**Periphyton metabolites after one hour of 100 µg/L diuron in communities pre-grown with diuron**

Periphyton from river water was grown for five weeks on glass slides in aquaria dosed with 4 µg/L diuron, then given a one-hour exposure to 100 µg/L diuron or left unexposed. Diuron is a photosystem II inhibitor that halts photosynthetic electron flow and carbon fixation. Communities under chronic herbicide stress are expected to become more tolerant through species replacement.

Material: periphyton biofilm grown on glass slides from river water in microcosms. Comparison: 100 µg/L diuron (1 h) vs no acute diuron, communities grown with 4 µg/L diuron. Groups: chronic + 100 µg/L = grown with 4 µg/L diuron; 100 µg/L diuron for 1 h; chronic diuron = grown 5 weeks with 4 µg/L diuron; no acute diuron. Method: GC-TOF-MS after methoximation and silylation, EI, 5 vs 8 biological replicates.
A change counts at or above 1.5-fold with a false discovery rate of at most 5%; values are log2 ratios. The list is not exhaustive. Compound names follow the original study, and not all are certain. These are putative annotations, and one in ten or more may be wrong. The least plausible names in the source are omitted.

Of 20 compounds tested, 1 was higher and 3 lower in “chronic + 100 µg/L” than in “chronic diuron”.

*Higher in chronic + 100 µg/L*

| metabolite | log2 ratio | same direction in |
| --- | --- | --- |
| Arabinonolactone | +1.7 | 5/5 |

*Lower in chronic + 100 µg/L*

| molecule | log2 ratio | same direction in |
| --- | --- | --- |
| Glucose | -3.8 | 5/5 |
| Phosphate | -3.2 | 5/5 |
| Galactose | -2.3 | 5/5 |

Free glucose drops about fourteen-fold and galactose is also lower, in line with a rapid drain of photosynthate once photosystem II is blocked; phosphate falls as well. Arabinonolactone, a sugar-acid lactone, rises.